Fecal metabolites of human patients with unruptured intracranial aneurysms (negative-ion LC-MS)

Stool was collected from patients whose intracranial aneurysm had not ruptured, shortly after diagnostic angiography. These patients served as controls for people whose aneurysm had ruptured and caused a subarachnoid hemorrhage. Metabolites were extracted with aqueous methanol and profiled untargeted by reversed-phase liquid chromatography with high-resolution mass spectrometry in negative ion mode, annotated by accurate mass and fragment spectra.

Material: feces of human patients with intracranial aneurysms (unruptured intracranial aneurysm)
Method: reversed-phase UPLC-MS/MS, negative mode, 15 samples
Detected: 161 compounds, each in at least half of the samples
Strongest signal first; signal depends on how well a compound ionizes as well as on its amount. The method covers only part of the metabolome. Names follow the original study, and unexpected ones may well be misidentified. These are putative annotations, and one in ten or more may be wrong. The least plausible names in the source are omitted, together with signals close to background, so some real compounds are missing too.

Deoxycholic acid
LPE 16:0
10-Hydroxystearic acid
LPE 15:0
Xanthine
Ursodeoxycholic acid
Cholic acid
12-Ketodeoxycholic acid
Glutamic acid
Succinic acid
Hypoxanthine
Pantothenic acid
N-Acetylglutamic acid
Malic acid
Dodecanedioic acid
Glutaric acid
Oxalic acid
Aspartic acid
9,10-DiHOME
Val-Leu
LPE 18:1
Isolithocholic acid
Azelaic acid
Uridine
Threonine
LPE 18:2
Uracil
7-Ketodeoxycholic acid
3,7-Dihydroxy-12-oxocholanoic acid
Taurine
Lactic acid
LPC 16:0
Tyrosine
LPG 16:0
Glucuronic acid
Ala-Ala
Glutamine
Gly-Ile
Ile-Leu
10-Oxooctadecanoic acid
Inosine
Glu-Val
Val-Val
Thr-Leu
LPE 17:0
Citrulline
Adipic acid
Enterolactone
N-Acetylaspartic acid
5-Hydroxyindoleacetic acid
Histidine
Ala-Val
LPE 18:0
Glyceric acid
2-Hydroxyisocaproic acid
LPC 18:0
Uric acid
LPE 16:1
Gly-Val
Ser-Leu
Xylose
Gluconic acid
Ala-Ile
4-Hydroxyphenyllactic acid
Leu-Thr
3-Hydroxy-3-methylglutaric acid
Serine
Phenyllactic acid
Val-Lys
N-Acetylornithine
LPI 16:0
Phe-Leu
Leu-Pro
p-Cresol sulfate
Citramalic acid
Quinic acid
Gly-Thr
13-HODE
2-Hydroxybutyric acid
Ser-Val
N-Acetylvaline
N-Acetylneuraminic acid
Leu-Ser
4-Hydroxybenzoic acid
Butyric acid
2-Hydroxyglutaric acid
Fucose
2-Hydroxy-3-methylbutyric acid
Thr-Thr
Glycodeoxycholic acid
Ala-Thr
Protocatechuic acid
Guanosine
Daidzein
N-Acetylphenylalanine
N6-Acetyllysine
Val-Asp
3-(3-Hydroxyphenyl)propionic acid sulfate
N-Acetylalanine
Citric acid
Urocanic acid
Dihydrodaidzein
Ser-Glu
Enterodiol
Orotic acid
Isobutyrylglycine
Tyr-Leu
Nicotinamide
LPC 18:1
Val-Thr
N-Acetylmethionine
Adenine
Vanillic acid
5-Aminopentanoic acid
Phe-Val
Tryptophan
Thr-Pro
Gly-Phe
Catechol
Leu-Ala
Val-Pro
Glycerol 3-phosphate
Glycocholic acid
Phenol sulfate
Ferulic acid
3,4-Dihydroxyphenylvaleric acid
Sorbitol
Malonic acid
4-Hydroxycinnamic acid
3-Hydroxymyristic acid
Guanine
Phe-Asp
N-Acetyltyrosine
Oleic acid
Ala-Pro
Phe-Pro
Tyr-Pro
Hydroxyphenylacetylglycine
Tyr-Val
Xanthosine
Thr-Phe
3-Hydroxyphenylacetic acid
FA 18:2
Glu-Tyr
Riboflavin
Lys-Leu
Phe-Thr
Gly-Tyr
Chlorogenic acid
Ala-Phe
3-Hydroxydodecanoic acid
LPI 18:1
Kynurenic acid
LPC 17:0
Pro-Val
LPC 18:2
Trp-Pro
Epicatechin
Gly-Lys
1,3-Dimethyluric acid
Arabitol

Deoxycholic acid leads the list, alongside other bile acids such as ursodeoxycholic, 12-ketodeoxycholic and isolithocholic acid that arise when gut bacteria modify host bile acids. Hydroxylated and oxo fatty acids such as 10-hydroxystearic and 10-oxooctadecanoic acid, which gut bacteria form from oleic acid, rank high, as do many dipeptides and lysophosphatidylethanolamines. Short-chain fatty acids like butyric acid are poorly retained and ionized in this method, so their rank says little about their actual abundance in stool.